Metabolite changes in Plasmodium falciparum trophozoites after one hour of the spiroindolone NITD246

Magnet-purified trophozoite-stage Plasmodium falciparum 3D7, still inside human red blood cells, were exposed to the spiroindolone NITD246 at ten times its IC50 or to a DMSO vehicle for 60 minutes. Metabolites were then extracted and measured by HILIC LC-MS in positive ion mode. Spiroindolones are fast-killing antimalarials that inhibit the parasite sodium pump PfATP4, disrupting ion homeostasis within minutes.

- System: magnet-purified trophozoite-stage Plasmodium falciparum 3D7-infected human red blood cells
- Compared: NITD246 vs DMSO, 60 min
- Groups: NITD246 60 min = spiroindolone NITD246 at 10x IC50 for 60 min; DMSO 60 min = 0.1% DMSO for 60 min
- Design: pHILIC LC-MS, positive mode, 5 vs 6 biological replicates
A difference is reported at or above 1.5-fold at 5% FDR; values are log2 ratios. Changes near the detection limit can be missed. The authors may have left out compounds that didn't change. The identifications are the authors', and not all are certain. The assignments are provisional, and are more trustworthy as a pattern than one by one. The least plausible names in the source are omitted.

Of 3 compounds tested, none was higher and 1 lower in “NITD246 60 min” than in “DMSO 60 min”.

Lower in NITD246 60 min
GTP: -1.2.

GTP, a purine nucleotide triphosphate, was lower in NITD246-treated parasites than in vehicle controls. The samples are infected red blood cells, so host erythrocyte metabolites contribute to every measurement. The replicates are triplicate cultures from two independent biological experiments, not independent ones.